# Hydroxycotinine

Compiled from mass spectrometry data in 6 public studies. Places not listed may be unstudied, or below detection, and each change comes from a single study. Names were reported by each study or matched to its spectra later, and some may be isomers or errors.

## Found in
  blood plasma (Homo sapiens)  4 studies
  blood serum (Homo sapiens)  1 study

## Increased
  cigarette smoke exposure vs none, 2 weeks [urine of Sprague-Dawley rats]: 15-fold (n=10)
  cigarette smoke exposure vs none, 4 weeks [urine of Sprague-Dawley rats]: 47-fold (n=10)
  cigarette smoke exposure vs none, 6 weeks [urine of Sprague-Dawley rats]: 26-fold (n=10)
  cigarette smoke exposure vs none, 9 weeks [urine of Sprague-Dawley rats]: 48-fold (n=10)